Title: Human stool metabolites across healthy adults, gallstone patients and post-cholecystectomy diarrhea, positive-mode HILIC

Stool was collected from healthy adults and from gallstone patients before laparoscopic cholecystectomy and three months afterwards, when these patients had diarrhea. After the gallbladder is removed, bile enters the gut continuously rather than in meal-timed pulses. Metabolites were measured by untargeted LC-MS on a hydrophilic interaction column in positive ion mode.

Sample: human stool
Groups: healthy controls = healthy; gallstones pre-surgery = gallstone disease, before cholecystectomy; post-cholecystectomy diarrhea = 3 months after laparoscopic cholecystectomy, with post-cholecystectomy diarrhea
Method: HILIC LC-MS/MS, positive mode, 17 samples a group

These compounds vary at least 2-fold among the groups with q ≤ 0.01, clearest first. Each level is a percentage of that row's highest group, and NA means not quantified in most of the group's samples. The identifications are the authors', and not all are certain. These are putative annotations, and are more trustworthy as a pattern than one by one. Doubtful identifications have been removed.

name	healthy controls	gallstones pre-surgery	post-cholecystectomy diarrhea
Ile-Ile	100	54	21
Ile-Val	100	45	21
Lys-Ile	100	42	28
Phe-Val	100	38	26
Lys-Ala	100	40	33
1-Methylhistamine	77	13	100
Leu-Gln	100	52	31
Arg-Val	100	36	20
Tyr-Ile	100	46	28
Ile-Thr	100	49	34
Ile-Ala	100	43	29
Phe-Thr	100	49	29
Ala-Thr	100	36	36
Arg-Gly	100	41	33
Glu-Arg	100	36	33

Dipeptides dominate the rows that vary, each highest in healthy controls and lower in both patient groups, usually lowest after surgery. 1-Methylhistamine, a histamine breakdown product, instead is lowest before surgery and highest after surgery with diarrhea. The two patient groups are the same people sampled twice, while controls are different individuals.